Targeted polar metabolites in blood plasma of healthy men at the start of a 48-hour ambulatory sampling session

Healthy, non-smoking male volunteers living their normal daily lives were sampled repeatedly over two 48-hour sessions to look for time-of-day patterns in physiology and molecular profiles. This set is heparin plasma taken at the first time point (0 h) of a session. Volunteers avoided alcohol, vitamins and anti-inflammatory drugs beforehand, but caffeine and high-fat foods were allowed. Water-soluble metabolites were measured with a targeted panel of predefined mass transitions after hydrophilic-interaction chromatography.

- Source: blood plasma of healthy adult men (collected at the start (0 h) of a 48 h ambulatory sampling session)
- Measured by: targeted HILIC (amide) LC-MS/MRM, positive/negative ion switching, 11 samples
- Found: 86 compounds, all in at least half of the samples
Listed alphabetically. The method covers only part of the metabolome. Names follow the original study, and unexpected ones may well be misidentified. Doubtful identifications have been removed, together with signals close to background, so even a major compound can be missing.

- 1-Methylnicotinamide
- 2-Aminoadipic acid
- 2-Hydroxyglutaric acid
- 2-Hydroxyisocaproic acid
- 2-Oxoglutaric acid
- 3-Hydroxybutyric acid
- 3-Methylhistidine
- 3-Ureidopropionic acid
- 4-Pyridoxic acid
- 5'-Methylthioadenosine
- Acetoacetic acid
- Acetylglycine or Guanidoacetic acid
- Aconitic acid
- Alanine
- Allantoin
- Arginine
- Asparagine
- Aspartic acid
- Betaine
- Caffeine
- CAR 10:0
- CAR 12:0
- CAR 14:0
- CAR 14:1
- CAR 2:0
- CAR 3:0
- CAR 4:0
- CAR 4:0;O
- CAR 5:0
- CAR 6:0
- Carnitine
- Choline
- Citric acid
- Citrulline
- Cortisol
- Creatine
- Creatinine
- Cysteine
- Cystine
- Dimethylarginine
- Dimethylglycine
- Gluconic acid
- Glucose
- Glutamic acid
- Glutamine
- Glycerophosphocholine
- Glycine
- Hippuric acid
- Histidine
- Indoxyl sulfate
- Inosine
- Kynurenine
- Lactic acid
- Leucine or Isoleucine
- Lysine
- Malic acid
- Methionine
- Methionine sulfoxide
- Methylhistidine
- myo-Inositol
- N-Acetylornithine
- N-Acetylputrescine
- N-Acetylvaline
- N1-Methyl-2-pyridone-5-carboxamide
- N1-Methyl-4-pyridone-3-carboxamide
- N6-Acetyllysine
- Nicotinamide
- Ornithine
- Phenylalanine
- Phenyllactic acid
- Proline
- Pyroglutamic acid
- Quinolinic acid
- Serine
- Succinic acid
- Taurine
- Threonine
- trans-4-Hydroxyproline
- Trigonelline
- Tryptophan
- Tyrosine
- Uracil
- Urea
- Uric acid
- Uridine
- Valine

The panel covers central metabolism broadly: amino acids and their derivatives, short- to long-chain (C2–C14) acylcarnitines, citric-acid-cycle intermediates, ketone bodies, urea-cycle intermediates and products such as citrulline, ornithine and urea, and the purine end products allantoin and uric acid. Several rows reflect diet and gut microbes rather than host metabolism alone, including caffeine and trigonelline (coffee, which was permitted) and hippuric acid and indoxyl sulfate. The nicotinamide breakdown products 1-methylnicotinamide and the two pyridone carboxamides are also included. The replicates are not all separate people: the study enrolled only about six men, each sampled at 0 h in two sessions two weeks apart.